## 13-HODE

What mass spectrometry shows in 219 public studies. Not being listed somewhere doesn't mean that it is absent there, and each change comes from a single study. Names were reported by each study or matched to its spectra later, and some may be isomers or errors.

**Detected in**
feces (Mus musculus); 26 studies
blood serum (Mus musculus); 17 studies
feces (Homo sapiens); 16 studies
blood serum (Homo sapiens); 15 studies
liver (Mus musculus); 13 studies
blood plasma (Homo sapiens); 12 studies
colon contents (Mus musculus); 5 studies
blood plasma (Mus musculus); 4 studies
cecal contents (Mus musculus); 4 studies
intestinal contents (Mus musculus); 4 studies
blood serum (Rattus norvegicus); 4 studies
cecal contents (Gallus gallus); 3 studies
liver (Rattus norvegicus); 3 studies
intestinal contents (Cyprinus carpio); 2 studies
saliva (Homo sapiens); 2 studies
testis (Mus musculus); 2 studies
heart (Mus musculus); 2 studies
esophagus (Rattus norvegicus); 2 studies
feces (Rattus norvegicus); 2 studies
blood plasma (Sus scrofa); 2 studies
feces (Sus scrofa); 2 studies
rhizosphere soil (microbial community with Salix matsudana); 2 studies
liver (Bos grunniens); 1 study
feces (Bos taurus); 1 study
blood plasma (Bos taurus); 1 study
rectal contents (Bos taurus); 1 study
leaf (Camellia lanceoleosa); 1 study
root (Camellia lanceoleosa); 1 study
stem (Camellia lanceoleosa); 1 study
flower (Camellia lanceoleosa); 1 study
seed coat (Camellia lanceoleosa); 1 study
seed kernel (Camellia lanceoleosa); 1 study
ovary (Canis lupus familiaris); 1 study
skeletal muscle (Capra hircus); 1 study
rectal contents (Capra hircus); 1 study
blood serum (Capra hircus); 1 study
ovary (Capra hircus); 1 study
shoot apical meristem (Carica papaya); 1 study
antler tip mesenchyme (Cervus nippon); 1 study
fruit pith (Citrus reticulata); 1 study
hypocotyl (Cucurbita moschata); 1 study
hindgut (Cyprinus carpio); 1 study
hindgut (Cyprinus carpio with Aeromonas hydrophila); 1 study
mycelium (Diaporthe nobilis with Bacillus velezensis); 1 study
bulbil (Dioscorea polystachya); 1 study
ileal contents (Gallus gallus); 1 study
blood plasma (Gallus gallus); 1 study
blood serum (Gallus gallus); 1 study
root (Glycine max); 1 study
liver (Homo sapiens); 1 study
HCCLM3 cells (Homo sapiens); 1 study
myometrium (Homo sapiens); 1 study
colorectal tumor (Homo sapiens); 1 study
nasal lavage fluid (Homo sapiens); 1 study
aortic valve (Homo sapiens); 1 study
bronchoalveolar lavage fluid (Homo sapiens); 1 study
diabetic foot ulcer (Homo sapiens with Staphylococcus aureus); 1 study
colon (Homo sapiens); 1 study
platelets (Homo sapiens); 1 study
breast (Homo sapiens); 1 study
uterine fluid (Homo sapiens); 1 study
activated T cells (Homo sapiens); 1 study
colorectum (Homo sapiens); 1 study
follicular fluid (Homo sapiens); 1 study
hemolymph (Macrobrachium rosenbergii); 1 study
flower bud (Malus domestica); 1 study
feces (Manis javanica with Manis pentadactyla); 1 study
root (Medicago sativa); 1 study
cecal contents (Mus musculus with Clostridioides difficile); 1 study
lung (Mus musculus); 1 study
hippocampus (Mus musculus); 1 study
duodenal contents (Mus musculus); 1 study
jejunal contents (Mus musculus); 1 study
ileal contents (Mus musculus); 1 study
feces (Mus musculus with Romboutsia ilealis); 1 study
enthesis interstitial fluid (Mus musculus); 1 study
tumor-associated macrophages (Mus musculus); 1 study
oral squamous cell carcinoma (Mus musculus); 1 study
feces (Mus musculus with Rhizopus microsporus); 1 study
RAW264.7 cells (Mus musculus); 1 study
hepatocellular carcinoma (Mus musculus); 1 study
feces (Mus musculus with Limosilactobacillus fermentum); 1 study
intestine (Mus musculus); 1 study
liver tumor (Mus musculus); 1 study
subcutaneous adipose tissue (Mus musculus); 1 study
bronchoalveolar lavage fluid (Mus musculus); 1 study
bronchoalveolar lavage fluid (Mus musculus with Influenza A virus); 1 study
blood serum (Mus musculus with Babesia microti); 1 study
articular cartilage (Mus musculus); 1 study
leaf (Nicotiana benthamiana); 1 study
liver (Oncorhynchus mykiss); 1 study
longissimus dorsi muscle (Oryctolagus cuniculus); 1 study
developing grain (Oryza sativa); 1 study
leaf (Oryza sativa); 1 study
blood serum (Ovis aries); 1 study
longissimus dorsi muscle (Ovis aries); 1 study
root (Peucedanum praeruptorum); 1 study
leaf (Piper sarmentosum); 1 study
flower (Piper sarmentosum); 1 study
fruit (Piper sarmentosum); 1 study
root (Piper sarmentosum); 1 study
stem (Piper sarmentosum); 1 study
fruiting body (Pleurotus geesteranus); 1 study
blood plasma (Rattus norvegicus); 1 study
colon (Rattus norvegicus); 1 study
kidney (Rattus norvegicus); 1 study
feces (Rhinolophus ferrumequinum); 1 study
liver (Silurus meridionalis); 1 study
colon contents (Sus scrofa); 1 study
jejunum (Sus scrofa); 1 study
blood serum (Sus scrofa); 1 study
jejunal contents (Sus scrofa); 1 study
cultured cells (Tetraselmis chuii); 1 study
anther (Triticum aestivum with Fusarium graminearum); 1 study
fermented mung bean sour liquid (microbial community with Vigna radiata); 1 study
facial skin (microbial community with Mus musculus); 1 study
rhizosphere soil (microbial community with Saposhnikovia divaricata); 1 study
rhizosphere soil (microbial community with Solanum lycopersicum); 1 study
rhizosphere soil (microbial community with Solanum lycopersicum with Ralstonia solanacearum); 1 study
fermented vegetable (microbial community with Brassica napus with Allium chrysanthum); 1 study
stinky tofu brine (microbial community with Glycine max); 1 study
rhizosphere soil (microbial community with Glycine max); 1 study

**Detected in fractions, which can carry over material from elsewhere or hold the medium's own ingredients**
fruit, extracellular vesicles (Hippophae rhamnoides); 1 study
PANC-1 cells, culture medium (Homo sapiens); 1 study
platelets, releasate (Homo sapiens); 1 study
skin-derived precursor-derived hepatic cells, culture medium (Homo sapiens); 1 study
cultured cells, culture medium (Rhizopus microsporus); 1 study

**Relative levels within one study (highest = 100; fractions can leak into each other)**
Camellia lanceoleosa: seed coat 100, stem 70, root 62, leaf 19, down to seed kernel 6

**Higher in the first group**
human T cells expanded in culture from peripheral blood mononuclear cells after anti-CD3/CD28 activation; 10 mM lactic acid vs control medium (12 days): 2.5x (n=4)
serum of Sprague-Dawley rats; podophyllotoxin (20 mg/kg/day) vs control: 2x (n=7)
bronchoalveolar lavage fluid of C57BL/6 mice; influenza X31 infection (day 7) vs mock: 2.4x (n=10)
bronchoalveolar lavage fluid of C57BL/6 mice; influenza PR8 infection, 200 PFU (day 7) vs mock: 3.9x (n=10)
bronchoalveolar lavage fluid of C57BL/6 mice; influenza PR8 infection, 200 PFU (day 11) vs mock: 2.8x (n=10)
bronchoalveolar lavage fluid of C57BL/6 mice; influenza PR8 infection (19 days) vs mock (PBS, 19 days): 3.4x (n=4)
bronchoalveolar lavage fluid of C57BL/6 mice; influenza PR8 infection (6 days) vs mock (PBS, 19 days): 14x (n=4)
bronchoalveolar lavage fluid of C57BL/6 mice; influenza PR8 infection (9 days) vs mock (PBS, 19 days): 19x (n=4)
bronchoalveolar lavage fluid of C57BL/6 mice; influenza PR8 infection (11 days) vs mock (PBS, 19 days): 6.8x (n=4)
bronchoalveolar lavage fluid of C57BL/6 mice; influenza PR8 infection (13 days) vs mock (PBS, 19 days): 5.6x (n=3)
bronchoalveolar lavage fluid of C57BL/6 mice; influenza PR8 infection (day 6) vs PBS mock: 5.1x (n=5)
bronchoalveolar lavage fluid of C57BL/6 mice; influenza PR8 infection (day 9) vs PBS mock: 9.4x (n=5)
bronchoalveolar lavage fluid of C57BL/6 mice; influenza PR8 infection (day 11) vs PBS mock (day 11): 2.7x (n=5)
bronchoalveolar lavage fluid of C57BL/6 mice; influenza X31 day 7 vs mock (PBS, day 13): 4.4x (n=4)
bronchoalveolar lavage fluid of C57BL/6 mice; influenza PR8 day 9 vs mock (PBS, day 13): 7.3x (n=4)
embryos of developing Juglans mandshurica fruit; 50 vs 30 days after pollination: 2.8x (n=3)
embryos of developing Juglans mandshurica fruit; 70 vs 30 days after pollination: 2.3x (n=3)
mung bean sour liquid, a traditionally fermented food; 12 h vs 1 h of fermentation: 3x (n=6)
mung bean sour liquid, a traditionally fermented food; 24 h vs 1 h of fermentation: 3.4x (n=6)
kidney of Sprague-Dawley rats; podophyllotoxin (20 mg/kg/day) vs control: 2.2x (n=7)
washed platelets isolated from blood of healthy human donors; collagen-related peptide 5 µg/ml (5 min) vs unstimulated: 2.2x (n=5)
supernatant (releasate) of washed platelets isolated from blood of healthy human donors; thrombin 1 U/ml (5 min) vs unstimulated: 5.2x (n=5)
supernatant (releasate) of washed platelets isolated from blood of healthy human donors; collagen-related peptide 1 µg/ml (5 min) vs unstimulated: 1.8x (n=5)
supernatant (releasate) of washed platelets isolated from blood of healthy human donors; collagen-related peptide 5 µg/ml (5 min) vs unstimulated: 3.3x (n=5)

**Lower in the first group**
serum of male ApoE-/- mice fed a high-choline diet; nano-functionalized LGG (PDMF@LGG) vs saline, on high-choline diet: 2.3x (n=3)
blood serum of male C57BL/6 mice; high-fat diet (NAFLD) vs standard chow, 12 weeks: 1.6x (n=9)
serum of Sprague-Dawley rats; high-fat diet vs normal chow diet: 1.9x (n=6)
serum of female BALB/c mice; Babesia microti infection, 9 days vs non-infected: 3.1x (n=8)
bulbils of field-grown Tiegun yam (Dioscorea polystachya); maturation stage (about 175-180 days) vs expansion stage (115 days): 2.7x (n=6)
cecal contents of C57 mice; DSS-induced colitis vs healthy control: 2.4x (n=8)
colonic feces of Sprague-Dawley rats; podophyllotoxin vs control: 3.2x (n=7)
feces of mice; antibiotic treatment vs none, both PRV-infected (2 dpi): 2.5x (n=4)
feces of mice; high-fat diet vs control diet: 3.8x (n=3)
leaves of field-grown rice during grain filling; 30 vs 15 days after flowering, ambient temperature: 2.7x (n=6)
resected lung tissue from patients with early-stage lung adenocarcinoma; early-stage lung adenocarcinoma tumour vs paired normal adjacent tissue: 2.1x (n=65)
roots of alfalfa (Medicago sativa) seedlings; 7 d drought vs well watered, cultivar Ganon 3: 1.7x (n=6)
stems of Peucedanum praeruptorum plants; fruiting vs vegetative stage (stem): 4.7x (n=3)
Changsha stinky tofu fermentation brine; 15 days vs 0 days of fermentation: 2.5x (n=6)
Changsha stinky tofu fermentation brine; 30 days vs 0 days of fermentation: 2.9x (n=6)

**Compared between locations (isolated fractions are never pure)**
Camellia lanceoleosa; flower vs leaf: 2.7x lower (n=3)
Camellia lanceoleosa; root vs leaf: 3.3x higher (n=3)
Peucedanum praeruptorum; root vs leaf, vegetative stage: 40x higher (n=3)
Camellia lanceoleosa; seed kernel vs seed coat: 14x lower (n=3)
Camellia lanceoleosa; stem vs leaf: 3.8x higher (n=3)
Peucedanum praeruptorum; stem vs leaf, vegetative stage: 5.4x higher (n=3)